Methyladenosine

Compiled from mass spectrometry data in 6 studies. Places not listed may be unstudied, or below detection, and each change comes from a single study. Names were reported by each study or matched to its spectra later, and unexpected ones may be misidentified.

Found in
HepG2 cells (Homo sapiens)	1 study
blood plasma (Homo sapiens)	1 study
U2OS cells (Homo sapiens)	1 study
urine (Homo sapiens)	1 study
liver (Mus musculus)	1 study
cultured cells (Schizosaccharomyces pombe)	1 study
grain (Triticum aestivum)	1 study

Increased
0.03% glucose vs 2% glucose — Schizosaccharomyces pombe 972 h- cells grown in EMM2 minimal medium — 4.1x (n=3)
0.04% glucose vs 2% glucose — Schizosaccharomyces pombe 972 h- cells grown in EMM2 minimal medium — 4.4x (n=3)
0.08% glucose vs 2% glucose — Schizosaccharomyces pombe 972 h- cells grown in EMM2 minimal medium — 2.3x (n=3)
0.1% glucose vs 2% glucose — Schizosaccharomyces pombe 972 h- cells grown in EMM2 minimal medium — 2.4x (n=3)